## Fecal metabolites in anemia of chronic renal failure versus healthy adults (negative-ion LC-MS)

Stool from adults with chronic renal failure (eGFR below 20) and anemia, not on dialysis, was compared with stool from age- and sex-matched adults with normal kidney function, using untargeted reversed-phase LC-MS in negative ion mode. In kidney failure, urea and other waste products build up and can diffuse into the gut, and the gut microbial community is known to shift. Patients and controls may also differ in diet and medication.

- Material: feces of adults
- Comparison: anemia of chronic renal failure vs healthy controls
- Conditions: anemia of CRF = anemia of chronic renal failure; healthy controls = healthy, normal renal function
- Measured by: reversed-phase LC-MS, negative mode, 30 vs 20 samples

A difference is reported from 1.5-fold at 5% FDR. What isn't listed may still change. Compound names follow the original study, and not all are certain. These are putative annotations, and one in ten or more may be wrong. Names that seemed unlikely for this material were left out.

Of 47 compounds compared, none was higher and 12 lower in “anemia of CRF” than in “healthy controls”.

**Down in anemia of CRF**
Citric acid: 3.9×, 22/30 agree; N-Acetylmuramic acid: 3.5×, 28/30 agree; Arabitol: 2.8×, 26/30 agree; Hypoxanthine: 2.7×, 28/30 agree; Malic acid: 2.6×, 27/30 agree; Aspartic acid: 2.3×, 26/30 agree; N-Acetylglucosamine: 2.2×, 24/30 agree; Pyroglutamic acid: 2.1×, 26/30 agree; Methionine sulfoxide: 1.9×, 26/30 agree; Serine: 1.8×, 24/30 agree; Tyrosine: 1.6×, 24/30 agree; Nicotinic acid: 1.6×, 27/30 agree.

All the listed compounds are lower in patients, including bacterial cell-wall building blocks (N-acetylmuramic acid, N-acetylglucosamine), TCA-cycle acids (citric and malic acid) and several amino acids such as aspartic acid and serine. This fits a shift in gut microbial composition in kidney failure, but dietary restrictions and drugs commonly taken by these patients could contribute as well.